Metabolites in colonic contents of control male C57BL/6 mice (negative-mode LC-MS)

Contents were collected from a 3-cm colon segment of male C57BL/6 mice given plain water, the controls of an alcohol-feeding study. The colon holds the densest bacterial community of the gut, so many compounds here are microbial products. Profiling used untargeted reverse-phase LC-MS/MS in negative ion mode.

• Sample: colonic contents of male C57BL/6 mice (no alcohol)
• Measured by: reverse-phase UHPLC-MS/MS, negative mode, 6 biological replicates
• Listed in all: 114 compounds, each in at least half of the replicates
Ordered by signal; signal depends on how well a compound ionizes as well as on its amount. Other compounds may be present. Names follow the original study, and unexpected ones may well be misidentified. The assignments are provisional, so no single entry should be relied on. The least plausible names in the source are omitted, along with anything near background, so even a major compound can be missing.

Xanthine; Arachidonic acid; Malic acid; Docosahexaenoic acid; Succinic acid; Linoleic acid; Taurochenodeoxycholic acid; Uric acid; EPA; Methylmalonic acid; Pantothenic acid; Picolinic acid; Xanthosine; Citric acid; LPE 18:2; Azelaic acid; Fumaric acid; Lithocholic acid; N-Acetylalanine; Uridine; LPC 18:1; LPC 18:2; N-Acetylglutamic acid; Docosapentaenoic acid; Guanosine; Dihomo-gamma-linolenic acid.
Glutaric acid; Chenodeoxycholic acid; LPE 18:1; N-Acetylneuraminic acid; Fructose; Glucose; Adrenic acid; Methylsuccinic acid; FA 22:5; N-Acetylaspartic acid; Mannose 6-phosphate; 13-HODE; N-Acetylmethionine; Palmitic acid; 2'-Deoxyinosine; Suberic acid; Histidine; 9,10-DiHOME; LPE 18:0; Stearic acid; 4-Pyridoxic acid; Threonic acid; Gluconic acid; Citrulline; Thymidine; N-Acetylvaline.
Isobutyrylglycine; 2-Hydroxyglutaric acid; cis-Aconitic acid; 2-Aminoadipic acid; 2-Oxoglutaric acid; Deoxyuridine; Galacturonic acid; Serine; Glyceric acid; Orotic acid; Indoxyl sulfate; 3-Hydroxy-3-methylglutaric acid; Taurolithocholic acid; CMP; Mannose; 3-Hydroxybutyric acid; FA 20:2; Phenylpyruvic acid; Oxoadipic acid; Phosphoethanolamine; Ribose; Asp-Glu; beta-Muricholic acid; Cinnamoylglycine; Glycerol 3-phosphate; Xanthurenic acid.
UMP; Cholesterol sulfate; 2-Hydroxy-3-methylbutyric acid; 3-Ureidopropionic acid; Daidzein; Pimelic acid; Hippuric acid; GMP; Allantoin; Kynurenine; N-Acetylglucosamine; Bilirubin; N-Acetyltyrosine; FA 20:1; Cystine; Caffeic acid; Trehalose; Pantetheine; Quinic acid; Asp-Phe; Raffinose; Stercobilin; Phe-Pro; Soyasaponin I; Lauric acid; N-Glycolylneuraminic acid.
Pentadecanoic acid; Leu-Pro; Carbamoylaspartic acid; Equol; IMP; Riboflavin; N-Acetylphenylalanine; Ala-Trp; Anserine; Formononetin.

Xanthine leads, followed by arachidonic acid, malic acid, docosahexaenoic acid and succinic acid. Lithocholic acid is present; it is a secondary bile acid made when gut bacteria modify host bile acids. Stercobilin, a bacterial breakdown product of bilirubin, was also detected.